## Fecal metabolites of gefitinib-treated lung-cancer model mice with or without Lactobacillus rhamnosus GG

Mice carrying a non-small cell lung cancer model were treated with the EGFR kinase inhibitor gefitinib, either alone or together with the probiotic Lactobacillus rhamnosus GG. Feces were collected after a 12-hour fast before sacrifice. The study proposed that the probiotic strengthens the drug's anti-tumour effect and eases its side effects, which include gastrointestinal upset.

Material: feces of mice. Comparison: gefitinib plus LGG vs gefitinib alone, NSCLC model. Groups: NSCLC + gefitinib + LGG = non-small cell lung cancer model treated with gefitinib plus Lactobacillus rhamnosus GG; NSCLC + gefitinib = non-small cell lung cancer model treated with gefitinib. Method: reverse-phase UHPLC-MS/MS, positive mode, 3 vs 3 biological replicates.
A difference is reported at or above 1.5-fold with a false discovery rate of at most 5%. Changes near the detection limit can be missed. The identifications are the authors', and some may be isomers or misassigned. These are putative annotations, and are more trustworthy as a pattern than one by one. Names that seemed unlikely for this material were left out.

Of 129 compounds tested, 1 was higher and none lower in “NSCLC + gefitinib + LGG” than in “NSCLC + gefitinib”.

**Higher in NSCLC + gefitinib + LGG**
- Glycitein | 4.9-fold, 3/3 agree, q=0.004

Glycitein is higher with the probiotic. It is a soy isoflavone from the chow, so the difference may reflect food intake or gut transit, and it arises mainly because glycitein is low with gefitinib alone rather than unusually high with the probiotic.